**PC 18:2_20:1**

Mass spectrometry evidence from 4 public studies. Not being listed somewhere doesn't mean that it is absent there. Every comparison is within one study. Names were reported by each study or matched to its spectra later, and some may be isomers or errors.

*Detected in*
seed (Arabidopsis thaliana) | 1 study
shoot (Arabidopsis thaliana) | 1 study
kidney marrow (Danio rerio) | 1 study
backfat (Sus scrofa) | 1 study